== Taurodeoxycholic acid 3-sulfate ==

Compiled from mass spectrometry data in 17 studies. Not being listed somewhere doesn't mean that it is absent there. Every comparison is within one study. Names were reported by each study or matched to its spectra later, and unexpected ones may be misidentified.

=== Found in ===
• blood plasma (Homo sapiens); 9 studies
• blood serum (Homo sapiens); 6 studies
• urine (Homo sapiens); 2 studies
• meconium (Homo sapiens); 1 study
• feces (Homo sapiens); 1 study
• liver (Mus musculus); 1 study
• ileal contents (Rattus norvegicus); 1 study